Title: Metabolites in human corneal epithelial cells treated with Panax notoginseng-derived nanovesicles

Cultured human corneal epithelial cells were studied as a model of corneal injury from blue light, such as that emitted by digital screens. This group received nanovesicles isolated from the medicinal plant Panax notoginseng, which were developed as a carrier for protective agents. Cell extracts were profiled by untargeted reverse-phase liquid chromatography–mass spectrometry in positive and negative ion modes.

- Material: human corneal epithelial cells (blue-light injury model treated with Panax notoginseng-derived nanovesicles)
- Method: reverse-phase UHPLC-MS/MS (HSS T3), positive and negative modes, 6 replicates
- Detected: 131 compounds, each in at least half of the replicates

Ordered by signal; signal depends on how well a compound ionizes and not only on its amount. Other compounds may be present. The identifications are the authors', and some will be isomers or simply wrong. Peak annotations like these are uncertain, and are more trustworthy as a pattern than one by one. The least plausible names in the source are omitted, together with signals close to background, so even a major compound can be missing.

Arachidonic acid; LPC 18:1; Phenylalanine; Docosapentaenoic acid; Docosahexaenoic acid; LPE 18:1; Isoleucine; LPC 16:0; Lactic acid.
Malic acid; LPC 20:4; Proline; Glutathione; LPC 16:1; LPI 16:0; LPE 18:0; Tyrosine; LPE 20:4.
CAR 2:0; Valine; CAR 16:0; LPC 18:2; Sphingosine; Dimethylarginine; Pantothenic acid; LPC 18:0; Methionine.
Xanthine; Uridine; Glutamic acid; N-Acetylneuraminic acid; FA 20:1; Pyroglutamic acid; Glyceric acid; Creatine; LPC 22:6.
Glutathione disulfide; FA 22:4; CAR 18:1; Lysine; 2-Methylbutyrylcarnitine; LPE 22:6; PC 16:0_20:4; CAR 4:0; Citric acid.
CAR 18:0; N-Acetylglucosamine; Hypoxanthine; LPE 16:0; Uracil; Nicotinamide; Xanthosine; LPE 18:2; Leucine.
LPE 16:1; FAD; LPE P-18:0; Spermine; LPC 14:0; CAR 3:0; Glycerophosphocholine; Cer 34:2;O2; Glucose.
Spermidine; Prostaglandin E2; Cysteine-glutathione disulfide; Aspartic acid; PE P-16:0/20:4; Kynurenine; Thymidine; LPC 20:3; Folic acid.
Riboflavin; CAR 14:0; Sphinganine; CAR 6:0; 2-Hydroxybutyric acid; PC 16:1_20:4; Pseudouridine; Inosine; Pyridoxine.
1-Methyladenosine; Cer 32:1;O2; Citrulline; Palmitoylethanolamide; Threonine; Histidine; gamma-Glu-Leu; N6-Acetyllysine; Arginine.
N-Acetylaspartic acid; Leu-Pro; Cys-Gly; PE 38:5; N-Acetylmethionine; Serine; Ornithine; gamma-Glu-Phe; N6,N6,N6-Trimethyllysine.
LPA 18:1; Thiamine; PC 16:0_22:6; Carnitine; N-Lactoyltyrosine; Leu-Glu; Sorbitol; 2-Methylguanosine; 1-Methylnicotinamide.
Gly-Leu; Uric acid; Pro-Hyp; PE P-16:0/22:6; N-Lactoyl-phenylalanine; Taurine; PE 36:4; Pro-Pro; Stearoyl ethanolamide.
N-Lactoylleucine; Guanosine; 2-Aminoadipic acid; PE 40:7; 1-Methylguanosine; Pyridoxal; Leu-Val; 1-Pyrroline-5-carboxylic acid; PE 16:1_20:4.
Val-Val; Leu-Leu; Val-Leu; HexCer 18:1;O2/16:0; N-Acetylglutamic acid.

Arachidonic acid tops the list, followed by LPC 18:1 and phenylalanine, with docosapentaenoic and docosahexaenoic acids close behind. Glutathione, several acylcarnitines and a range of lysophosphatidylcholines and lysophosphatidylethanolamines make up much of the rest.